Title: Belgian endive chicons of variety Symphonie: forcing at 21 °C versus 11 °C for three weeks

Chicons of the Belgian endive (Cichorium intybus) variety Symphonie were grown by forcing roots in darkness for three weeks at either about 21 °C or 11 °C, and their inner leaves were extracted in mildly acidified water. The bitter taste of chicory comes from sesquiterpene lactones such as lactucin, 8-deoxylactucin and lactucopicrin. These occur free, as 15-glycosides, or as 15-oxalyl esters.

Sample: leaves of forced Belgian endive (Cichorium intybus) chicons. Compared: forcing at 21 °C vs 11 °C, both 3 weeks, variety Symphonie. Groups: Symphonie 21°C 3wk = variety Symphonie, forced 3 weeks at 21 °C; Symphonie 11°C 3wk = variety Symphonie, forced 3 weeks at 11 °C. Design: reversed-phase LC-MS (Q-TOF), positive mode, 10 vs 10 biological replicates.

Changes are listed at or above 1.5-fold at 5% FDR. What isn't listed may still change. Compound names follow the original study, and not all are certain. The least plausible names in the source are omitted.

Of 17 compounds compared, 7 were higher and 3 lower in “Symphonie 21°C 3wk” than in “Symphonie 11°C 3wk”.

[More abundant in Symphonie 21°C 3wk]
Molecule,Factor
"1,3-Dicaffeoylquinic acid",9.1-fold
Lactucin,3.5-fold
Lactucin 15-oxalate,3.3-fold
8-Deoxylactucin,2.8-fold
8-Deoxylactucin 15-oxalate,2.7-fold
"11,13-Dihydrolactucopicrin 15-oxalate",2.6-fold
Lactucopicrin,2.6-fold

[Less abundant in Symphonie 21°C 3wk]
Name,Factor
8-Deoxylactucin 15-glycoside,2.7-fold
"11,13-Dihydro-8-deoxylactucin 15-glycoside",1.9-fold
Tryptophan,1.5-fold

With warmer forcing, free lactucin, 8-deoxylactucin and lactucopicrin rise together with the 15-oxalates of lactucin, 8-deoxylactucin and 11,13-dihydrolactucopicrin, while two lactone 15-glycosides and tryptophan fall. This points to a shift from glycosylated towards free and oxalated lactones. The dicaffeoylquinic acid shows the largest rise, but its assignment as the 1,3-isomer is tentative.